== BMP 44:12 ==

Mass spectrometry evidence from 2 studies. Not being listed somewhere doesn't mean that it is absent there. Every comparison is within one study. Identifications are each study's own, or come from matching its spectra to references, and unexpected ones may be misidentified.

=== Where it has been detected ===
CHO-K1 cells (Cricetulus griseus) | 1 study
heart (Mus musculus) | 1 study

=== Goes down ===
nicotinamide riboside chow (8 weeks) vs control chow, wild type — heart of mice — 4.8x (n=5)
nicotinamide riboside chow (8 weeks) vs control chow, Taz knockout — heart of mice — 4.9x (n=6)